**Escherichia coli-conditioned versus fresh DMEM/F12 medium: metabolite changes (HILIC LC-MS, positive mode)**

Escherichia coli was grown anaerobically in DMEM/F12 to stationary phase, and the filtered cell-free supernatant was compared with uninoculated medium. Compounds that rise were released or made by the bacteria, and compounds that fall were consumed. The work aimed to find bacterial metabolites that suppress adiponectin secretion by fat cells.

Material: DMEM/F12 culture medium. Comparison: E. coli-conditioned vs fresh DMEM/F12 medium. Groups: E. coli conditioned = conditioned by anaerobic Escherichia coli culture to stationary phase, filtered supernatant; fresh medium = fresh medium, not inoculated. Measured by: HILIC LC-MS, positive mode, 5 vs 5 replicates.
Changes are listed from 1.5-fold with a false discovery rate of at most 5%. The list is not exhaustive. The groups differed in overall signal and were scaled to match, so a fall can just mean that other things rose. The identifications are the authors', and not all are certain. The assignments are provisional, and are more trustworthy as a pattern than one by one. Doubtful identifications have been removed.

Of 50 compounds compared, 3 were higher and 19 lower in “E. coli conditioned” than in “fresh medium”.

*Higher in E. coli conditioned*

| metabolite | fold | consistent replicates |
| --- | --- | --- |
| Hypoxanthine | 10× | 5/5 |
| Nicotinic acid | 8.3× | 5/5 |
| N-Acetylputrescine | 6.5× | 5/5 |

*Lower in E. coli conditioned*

| metabolite | fold | consistent replicates |
| --- | --- | --- |
| Adenosine | 350× | 5/5 |
| Nicotinamide | 130× | 5/5 |
| Ala-Leu | 27× | 5/5 |
| Tryptophan | 26× | 5/5 |
| Arg-Leu | 25× | 5/5 |
| Arg-Phe | 20× | 5/5 |
| Asparagine | 19× | 5/5 |
| Ala-Met | 14× | 5/5 |
| Guanine | 11× | 5/5 |
| Asn-Val | 7.4× | 5/5 |
| Asn-Gln | 7× | 5/5 |
| Arg-Met | 5.9× | 5/5 |
| Guanosine | 5.2× | 5/5 |
| Ala-Trp | 4.6× | 4/5 |
| Ornithine | 4.3× | 5/5 |
| Arg-Ala | 4.2× | 5/5 |
| Inosine | 3.9× | 5/5 |
| Cytidine | 3.7× | 5/5 |
| Ala-Phe | 2.1× | 5/5 |

Nicotinamide falls steeply while nicotinic acid rises, consistent with bacterial nicotinamidase converting one into the other. Adenosine, guanosine and inosine fall while hypoxanthine rises, which fits breakdown of purine nucleosides, though the free base guanine also falls. Tryptophan, asparagine and several small dipeptides are also strongly depleted.